**Metabolites in Lactobacillus johnsonii culture supernatant compared with MRS medium control**

Lactobacillus johnsonii, a gut lactic acid bacterium, was grown anaerobically at 37 °C for 24 h in MRS broth. The control was MRS broth inoculated with heat-killed cells and handled the same way. Cell-free supernatants were profiled by untargeted reverse-phase LC-MS in negative ion mode. Lactobacilli can convert aromatic amino acids into aryl lactic acids such as phenyllactic, hydroxyphenyllactic and indolelactic acid.

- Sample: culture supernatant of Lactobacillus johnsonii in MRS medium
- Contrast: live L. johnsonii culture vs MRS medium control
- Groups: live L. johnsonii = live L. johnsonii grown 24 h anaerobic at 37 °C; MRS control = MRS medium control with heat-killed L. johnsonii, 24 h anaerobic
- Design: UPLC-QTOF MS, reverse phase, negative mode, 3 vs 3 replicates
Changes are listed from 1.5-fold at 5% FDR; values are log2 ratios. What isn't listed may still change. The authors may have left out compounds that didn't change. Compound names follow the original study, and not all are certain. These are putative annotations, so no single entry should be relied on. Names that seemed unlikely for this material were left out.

Of 3 compounds tested, 1 was higher and 2 lower in “live L. johnsonii” than in “MRS control”.

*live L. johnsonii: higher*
Hydroxyphenyllactic acid: +10.3.

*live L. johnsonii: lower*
Riboflavin: -3.3; Leu-Phe: -2.4.

Hydroxyphenyllactic acid, the tyrosine-derived aryl lactic acid that lactobacilli are known to make, is far higher in the live culture than in the control medium. Riboflavin and the dipeptide Leu-Phe are lower, which fits their uptake from the broth by growing cells.